== Metabolites detected in pig longissimus dorsi muscle by positive-mode LC-MS ==

Longissimus dorsi (loin) muscle was collected from male Shaziling pigs, a Chinese indigenous breed, after 51 days on a basal diet or on the basal diet plus 0.10% chlorogenic acid, a dietary polyphenol; both diet groups are combined here. Extracts were analysed by untargeted reverse-phase liquid chromatography–mass spectrometry in positive ion mode, and the page lists the compounds named across all samples.

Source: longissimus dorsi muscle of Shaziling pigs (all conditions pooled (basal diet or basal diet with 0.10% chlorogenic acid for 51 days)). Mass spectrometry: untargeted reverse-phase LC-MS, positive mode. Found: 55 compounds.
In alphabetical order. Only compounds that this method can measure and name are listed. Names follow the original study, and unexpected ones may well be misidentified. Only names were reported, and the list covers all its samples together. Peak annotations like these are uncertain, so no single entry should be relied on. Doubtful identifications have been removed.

- 5'-Methylthioadenosine
- Ala-Leu
- Ala-Phe
- Ala-Tyr
- Alanine
- CAR 10:0
- CAR 12:0
- CAR 14:0
- CAR 18:0
- CAR 2:0
- CAR 3:0
- CAR 4:0
- CAR 4:0;OH
- CAR 5:0
- CAR 6:0
- CAR 8:0
- Carnitine
- Carnosine
- Creatine
- gamma-Glu-Ile
- Glu-Val
- Glutamic acid
- Glutathione disulfide
- Gly-Leu
- Glycerophosphocholine
- His-Leu
- Hypoxanthine
- Ile-Ala
- Ile-Leu
- Isoleucine
- LPC 16:0
- LPC 16:1
- LPC 18:0
- LPC 18:1
- LPC 20:4
- LPE 18:0
- LPE 18:2
- LPE P-16:0
- N-Acetylhistidine
- N6-Acetyllysine
- NAD+
- Nicotinamide
- Pantothenic acid
- PC 16:0_16:1
- PC 16:0_18:2
- PC O-16:0/20:4
- Phosphocholine
- Pro-Val
- Proline
- S-Adenosylhomocysteine
- SM 18:1;O2/18:0
- Thiamine
- Threonine
- UDP
- Val-Val

Creatine, carnitine and a series of acylcarnitines from acetyl- to stearoylcarnitine stand out, reflecting the energy metabolism and fatty acid oxidation of skeletal muscle. Carnosine, N-acetylhistidine, several lysophospholipids and choline-containing lipids were also detected.